Salicylate glucoside

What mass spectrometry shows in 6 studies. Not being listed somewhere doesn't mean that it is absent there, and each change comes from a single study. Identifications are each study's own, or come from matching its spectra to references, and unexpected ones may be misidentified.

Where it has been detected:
- grain (Oryza sativa) | 2 studies
- leaf (Amaranthus caudatus) | 1 study
- seed (Amaranthus caudatus) | 1 study
- leaf (Amaranthus cruentus) | 1 study
- leaf (Amaranthus hypochondriacus) | 1 study
- taproot (Beta vulgaris) | 1 study
- leaf (Vitis vinifera) | 1 study

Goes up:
- multiplex Hd2/Hd4/Hd5/GS3/GN1a/Sd1 mutant vs wild type — dehusked grain of Hassawi red rice (Oryza sativa) — 1.6x (n=3)
- esca chlorotic leaves vs healthy vines — leaves of field-grown Vitis vinifera 'Malvasia Fina' vines — 2.9x (n=6)
- esca scorched leaves vs healthy vines — leaves of field-grown Vitis vinifera 'Malvasia Fina' vines — 4.5x (n=6)

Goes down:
- cultivar Emerald Tassels vs Coral Fountain — leaves of 2-month-old greenhouse-grown Amaranthus caudatus plants — 1.6x (n=3)
- cultivar Hopi Red Dye vs Golden Giant — leaves of 2-month-old greenhouse-grown Amaranthus cruentus plants — 4.8x (n=3)